## Short-chain fatty acids in stool of people with rectal cancer before radiotherapy within total neoadjuvant therapy

Stool was collected one to two weeks before radiotherapy from patients with rectal cancer receiving total neoadjuvant therapy, a regimen that gives chemotherapy and chemoradiotherapy before surgery. Short-chain fatty acids are made mainly by gut bacteria fermenting dietary fibre and, for the branched forms, amino acids. They were measured by headspace gas chromatography with flame ionization detection.

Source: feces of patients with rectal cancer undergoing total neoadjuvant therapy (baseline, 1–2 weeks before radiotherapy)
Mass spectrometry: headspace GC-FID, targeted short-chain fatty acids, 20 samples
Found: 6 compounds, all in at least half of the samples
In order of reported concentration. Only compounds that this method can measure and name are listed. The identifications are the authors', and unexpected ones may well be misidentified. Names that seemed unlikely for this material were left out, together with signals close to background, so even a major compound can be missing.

1. Acetic acid
2. Propionic acid
3. Butyric acid
4. Isovaleric acid
5. Isobutyric acid | seen in 19 of 20
6. Valeric acid | seen in 19 of 20

Acetic acid makes up the largest share, followed by propionic and butyric acid, the three main products of bacterial carbohydrate fermentation.